Hypotaurine

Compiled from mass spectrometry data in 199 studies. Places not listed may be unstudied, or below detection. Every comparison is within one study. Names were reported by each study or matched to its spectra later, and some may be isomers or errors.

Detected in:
- liver (Mus musculus) | 19 studies
- blood plasma (Homo sapiens) | 16 studies
- blood serum (Mus musculus) | 13 studies
- blood serum (Homo sapiens) | 10 studies
- feces (Mus musculus) | 7 studies
- blood plasma (Mus musculus) | 6 studies
- heart (Mus musculus) | 6 studies
- gastrocnemius muscle (Mus musculus) | 4 studies
- liver (Rattus norvegicus) | 4 studies
- blood serum (Rattus norvegicus) | 4 studies
- blood serum (Sus scrofa) | 3 studies
- milk (Bos taurus) | 2 studies
- intestinal contents (Cyprinus carpio) | 2 studies
- MDA-MB-231 cells (Homo sapiens) | 2 studies
- HepG2 cells (Homo sapiens) | 2 studies
- urine (Homo sapiens) | 2 studies
- feces (Homo sapiens) | 2 studies
- Jurkat cells (Homo sapiens) | 2 studies
- breast milk (Homo sapiens) | 2 studies
- lung (Mus musculus) | 2 studies
- colon (Mus musculus) | 2 studies
- cerebral cortex (Mus musculus) | 2 studies
- quadriceps muscle (Mus musculus) | 2 studies
- brain (Mus musculus) | 2 studies
- bone marrow-derived macrophages (Mus musculus) | 2 studies
- immature Sertoli cells (Sus scrofa) | 2 studies
- seed (Amaranthus caudatus) | 1 study
- seed (Amaranthus cruentus) | 1 study
- seed (Amaranthus hypochondriacus) | 1 study
- polyp (Aurelia coerulea) | 1 study
- polyp (Aurelia coerulea with Bacillus paramycoides) | 1 study
- liver (Bos grunniens) | 1 study
- milk (Bos grunniens) | 1 study
- jejunal contents (Bos taurus) | 1 study
- milk (Bubalus bubalis) | 1 study
- milk (Camelus bactrianus) | 1 study
- blood serum (Canis lupus familiaris) | 1 study
- milk (Capra hircus) | 1 study
- ovary (Capra hircus) | 1 study
- antler tip mesenchyme (Cervus nippon) | 1 study
- sperm (Crassostrea gigas) | 1 study
- oocytes (Crassostrea gigas) | 1 study
- milk (Equus asinus) | 1 study
- milk (Equus caballus) | 1 study
- lung (Gallus gallus) | 1 study
- lung (Gallus gallus with Avian orthoavulavirus 1) | 1 study
- cecal contents (Gallus gallus) | 1 study
- seminal plasma (Gallus gallus) | 1 study
- cecum (Gallus gallus) | 1 study
- liver (Gallus gallus) | 1 study
- erythroblasts (Homo sapiens) | 1 study
- HEK293 cells (Homo sapiens) | 1 study
- liver (Homo sapiens) | 1 study
- HONE-1 cells (Homo sapiens) | 1 study
- HAP1 cells (Homo sapiens) | 1 study
- colorectal tumor (Homo sapiens) | 1 study
- NCI-H28 cells (Homo sapiens) | 1 study
- vaginal secretion (Homo sapiens) | 1 study
- vagina (Homo sapiens) | 1 study
- Huh7 cells (Homo sapiens) | 1 study
- H1792 cells (Homo sapiens) | 1 study
- colostrum (Homo sapiens) | 1 study
- dried blood spot (Homo sapiens) | 1 study
- colon (Homo sapiens) | 1 study
- left atrial appendage (Homo sapiens) | 1 study
- monocytes (Homo sapiens) | 1 study
- CD14+ monocytes (Homo sapiens) | 1 study
- pluripotent stem cells (Homo sapiens) | 1 study
- definitive endoderm (Homo sapiens) | 1 study
- AGS cells (Homo sapiens) | 1 study
- bronchial epithelial lining fluid (Homo sapiens) | 1 study
- Ramos cells (Homo sapiens) | 1 study
- B cells (Homo sapiens) | 1 study
- B cells (Homo sapiens with Human gammaherpesvirus 4) | 1 study
- PC-3M cells (Homo sapiens) | 1 study
- skin (Homo sapiens) | 1 study
- patient-derived xenograft tumor (Homo sapiens with Mus musculus) | 1 study
- breast tumor (Homo sapiens) | 1 study
- leukocytes (Homo sapiens) | 1 study
- uterine fluid (Homo sapiens) | 1 study
- semen (Homo sapiens) | 1 study
- MCF-7 cells (Homo sapiens) | 1 study
- milk (Homo sapiens) | 1 study
- glioblastoma xenograft (Homo sapiens with Mus musculus) | 1 study
- umbilical vein endothelial cells (Homo sapiens) | 1 study
- MOLT-16 cells (Homo sapiens) | 1 study
- OVCAR-8 cells (Homo sapiens) | 1 study
- 786-O cells (Homo sapiens) | 1 study
- pancreas (Homo sapiens) | 1 study
- Panc 10.05 cells (Homo sapiens) | 1 study
- ISE6 cells (Ixodes scapularis) | 1 study
- ISE6 cells (Ixodes scapularis with Anaplasma phagocytophilum) | 1 study
- ISE6 cells (Ixodes scapularis with Borrelia burgdorferi) | 1 study
- ISE6 cells (Ixodes scapularis with Rickettsia buchneri) | 1 study
- anterior insular cortex (Macaca fascicularis) | 1 study
- parietal cortex (Macaca fascicularis) | 1 study
- primary visual cortex (Macaca fascicularis) | 1 study
- colon (Macaca fascicularis) | 1 study
- seed (Medicago truncatula) | 1 study
- duodenal contents (Mus musculus) | 1 study
- jejunal contents (Mus musculus) | 1 study
- ileal contents (Mus musculus) | 1 study
- colon contents (Mus musculus) | 1 study
- brown adipocytes (Mus musculus) | 1 study
- femur (Mus musculus) | 1 study
- heart left ventricle (Mus musculus) | 1 study
- hepatocellular carcinoma (Mus musculus) | 1 study
- jejunum (Mus musculus) | 1 study
- tumor-associated macrophages (Mus musculus) | 1 study
- 4T1 tumor (Mus musculus) | 1 study
- kidney (Mus musculus) | 1 study
- MSIE cells (Mus musculus) | 1 study
- mammary epithelial organoids (Mus musculus) | 1 study
- gut contents (Mus musculus) | 1 study
- stomach (Mus musculus) | 1 study
- small intestinal content (Mus musculus) | 1 study
- lens (Mus musculus) | 1 study
- lens fiber cells (Mus musculus) | 1 study
- epididymal white adipose tissue (Mus musculus) | 1 study
- skeletal muscle (Mus musculus) | 1 study
- visceral white adipose tissue (Mus musculus) | 1 study
- embryonic stem cells (Mus musculus) | 1 study
- prostate (Mus musculus) | 1 study
- placenta (Mus musculus) | 1 study
- fetal serum (Mus musculus) | 1 study
- cecal contents (Mus musculus) | 1 study
- entorhinal cortex (Mus musculus) | 1 study
- primary visual cortex (Mus musculus) | 1 study
- embryonic fibroblasts (Mus musculus) | 1 study
- macrophages (Mus musculus) | 1 study
- striatum (Mus musculus) | 1 study
- articular cartilage (Mus musculus) | 1 study
- liver (Oncorhynchus mykiss) | 1 study
- longissimus dorsi muscle (Oryctolagus cuniculus) | 1 study
- colonic contents (Ovis aries) | 1 study
- longissimus dorsi muscle (Ovis aries) | 1 study
- milk (Ovis aries) | 1 study
- hepatopancreas (Penaeus vannamei) | 1 study
- colon (Rattus norvegicus) | 1 study
- feces (Rattus norvegicus) | 1 study
- kidney (Rattus norvegicus) | 1 study
- myocardium (Rattus norvegicus) | 1 study
- urine (Rattus norvegicus) | 1 study
- gill (Scapharca subcrenata) | 1 study
- cultured cells (Staphylococcus aureus) | 1 study
- embryo (Strongylocentrotus purpuratus) | 1 study
- heart (Sus scrofa) | 1 study
- milk (Sus scrofa) | 1 study
- feces (Taeniopygia guttata) | 1 study
- mycelium (Verticillium dahliae) | 1 study

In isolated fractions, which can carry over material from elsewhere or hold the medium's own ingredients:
- duodenum, mucus (Camelus bactrianus) | 1 study
- jejunum, mucus (Camelus bactrianus) | 1 study
- ileum, mucus (Camelus bactrianus) | 1 study
- MSIE cells, culture medium (Mus musculus) | 1 study
- mammary epithelial organoids, culture medium (Mus musculus) | 1 study
- mammary gland, culture medium (Mus musculus) | 1 study

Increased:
- LPS (6 h) vs unstimulated — bone marrow-derived macrophages from male C57BL/6 mice, differentiated with L929-conditioned medium — 1.6× (n=4)
- IFN-γ (overnight) vs unstimulated — bone marrow-derived macrophages from male C57BL/6 mice, differentiated with L929-conditioned medium — 2.4× (n=4)
- stroke ipsilateral vs sham, 1 day — brain tissue (cortex, hippocampus and thalamus) of male C57BL/6J mice — 2.3× (n=6)
- left-sided tubular adenocarcinoma vs matched normal colon — left colon tissue from colorectal cancer patients — 2.3× (n=10)
- right-sided tubular adenocarcinoma vs normal right colon — right colon tissue from colorectal cancer patients — 2× (n=10)
- human serum vs RPMI medium — Staphylococcus aureus strain BPH2760 cells — 2.9× (n=6)
- human serum vs RPMI medium — Staphylococcus aureus strain BPH2819 cells — 2.4× (n=6)
- human serum vs RPMI medium — Staphylococcus aureus strain BPH2947 cells — 4.5× (n=6)
- human serum vs RPMI medium — Staphylococcus aureus strain BPH2986 cells — 4.3× (n=6)
- yeast colonization vs germ-free, at 9 weeks — feces of gnotobiotic C57BL/6J mice — 1.7× (n=4)
- 2-h nighttime restricted feeding vs ad libitum regular diet — liver of young male C57BL/6J mice — 2.3× (n=5)
- modified 30% cellulose fiber diet vs regular diet — liver of young male C57BL/6J mice — 1.7× (n=5)
- 7 days after transplantation vs before transplantation, control-diet grafts — liver grafts of male Lewis rats used in orthotopic liver transplantation — 6.3× (n=6)
- yogurt (fermented) vs non-fermented milk — lyophilized dairy products made from cow's milk — 1.5× (n=5)
- 2 mM butyrate (2 days) vs untreated — immortalized mouse small intestinal epithelial (MSIE) cells — 5.5× (n=4)
- PDAC tumor vs non-tumor pancreatic tissue — pancreatic tissue from patients with pancreatic ductal adenocarcinoma — 2.1× (n=33)
- clenbuterol (5 days) vs regular water, both overnight fasted — quadriceps muscle of adult male C57BL/6NTac mice — 1.6× (n=7)
- clenbuterol (5 days) vs regular water, both 60 min after i.p. glucose — quadriceps muscle of adult male C57BL/6NTac mice — 1.8× (n=7)
- high-fat diet vs standard diet, wild type — skeletal muscle of adult male C57BL/6J mice — 1.8× (n=5)
- high-fat diet vs standard diet, NQO1 transgenic — skeletal muscle of adult male C57BL/6J mice — 1.6× (n=5)
- chronic venous ulcer edge vs unwounded skin — skin biopsies from the lower leg of older human adults — 1.7× (n=9)

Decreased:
- postnatal day 56 vs postnatal day 21, vehicle-treated — mid-brain segment including basal ganglia of C57BL/6 mice — 3.8× (n=6)
- definitive endoderm vs pluripotent stem cells, wild type — definitive endoderm cells differentiated from human pluripotent stem cells vs human pluripotent stem cells — 1.6× (n=8)
- Pkm2 knockout (4-hydroxytamoxifen-induced Cre-ER) vs wild type — immortalized mouse embryonic fibroblasts (Pkm2 floxed, Cre-ER) — 3.4× (n=4)
- podophyllotoxin vs control — colonic feces of Sprague-Dawley rats — 9.1× (n=7)
- bacteria plus yeasts vs yeasts alone, at 4 weeks — feces of gnotobiotic C57BL/6J mice — 6.6× (n=3)
- ERRα knockout vs wild type — hearts of 15-week-old male FVB mice — 2.3× (n=8)
- ErbB2 knock-in plus ERRα knockout vs wild type — hearts of 15-week-old male FVB mice — 2.3× (n=8)
- ErbB2 knock-in plus ERRα knockout vs ErbB2 knock-in alone — hearts of 15-week-old male FVB mice — 2× (n=8)
- Btg2 knockout vs wild type, both after hepatic ischemia-reperfusion — liver of mice after hepatic ischemia-reperfusion — 2.2× (n=5)
- 30% cellulose fiber diet vs regular diet — liver of young male C57BL/6J mice — 2.6× (n=5)
- high-fat high-sucrose diet vs low-fat low-sucrose diet — liver of C57BL/6 mice — 2.2× (n=8)
- severe hepatic steatosis vs healthy liver — liver of 90-week-old Rhode Island Red hens — 2× (n=7)
- MMD knockout vs non-targeting control — human OVCAR-8 ovarian carcinoma cells — 2× (n=3)
- Hi-MYC vs wild type, both on control diet — dorsolateral prostate lobes of 24-week-old FVB mice — 13× (n=6)
- Hi-MYC vs wild type, both on high-fat diet — dorsolateral prostate lobes of 24-week-old FVB mice — 9.7× (n=6)
- LPS (100 ng/ml, 24 h) vs untreated — polar metabolite extracts of mouse RAW 264.7 macrophage cells — 1.7× (n=3)
- cultivar Emerald Tassels vs Coral Fountain — mature grains of Amaranthus caudatus — 2.4× (n=3)

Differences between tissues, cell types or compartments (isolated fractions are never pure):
- ipsilateral vs contralateral hemisphere, 1 day after stroke — brain tissue (cortex, hippocampus and thalamus) of male C57BL/6J mice — 2.1× higher (n=7)
- colonic vs duodenal contents, control mice — Mus musculus — 6.1× higher (n=6)
- ileal vs duodenal Peyer's patches — Camelus bactrianus mucus — 4.1× lower (n=6)
- striatum vs cortex, saline controls — Rattus norvegicus — 1.7× lower (n=5)